3-O-p-Coumaroylquinic acid

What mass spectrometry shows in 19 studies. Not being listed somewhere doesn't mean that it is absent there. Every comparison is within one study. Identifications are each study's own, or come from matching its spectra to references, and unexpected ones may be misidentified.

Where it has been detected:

- leaf (Camellia sinensis) [3 studies]
- root (Brassica rapa) [1 study]
- inflorescence (Cannabis sativa) [1 study]
- shoot apical meristem (Carica papaya) [1 study]
- fruit (Fragaria × ananassa) [1 study]
- leaf (Ginkgo biloba) [1 study]
- leaf (Kandelia obovata) [1 study]
- flower bud (Malus domestica) [1 study]
- leaf (Nicotiana tabacum) [1 study]
- rhizome (Paris polyphylla) [1 study]
- leaf (Piper sarmentosum) [1 study]
- flower (Piper sarmentosum) [1 study]
- fruit (Piper sarmentosum) [1 study]
- shoot (Solanum tuberosum) [1 study]
- leaf (Solanum tuberosum with Phytophthora infestans) [1 study]
- flower (Vitex negundo) [1 study]
- stem (Vitex negundo) [1 study]
- leaf (Vitex negundo) [1 study]
- leaf (Zea mays) [1 study]

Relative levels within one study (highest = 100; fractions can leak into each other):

- Vitex negundo: flower 100, stem 15, leaf 12

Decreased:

- 50 vs 30 days after pollination, in embryos of developing Juglans mandshurica fruit: 7.2× (n=3)
- 70 vs 30 days after pollination, in embryos of developing Juglans mandshurica fruit: 50× (n=3)
- 90 vs 30 days after pollination, in embryos of developing Juglans mandshurica fruit: 240× (n=3)
- 50 vs 30 days after pollination, in exocarp of developing Juglans mandshurica fruit: 1.7× (n=3)
- post-herbivory (6 weeks after leaf beetle feeding) vs no herbivory, in surface-sterilized leaves of field-grown Camellia sinensis (cultivar Zhuyeqi) tea plants: 2.2× (n=3)

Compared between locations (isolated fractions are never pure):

- flower vs stem, in Vitex negundo: 5.6× higher (n=3)
- flower vs leaf, in Vitex negundo: 8.4× higher (n=3)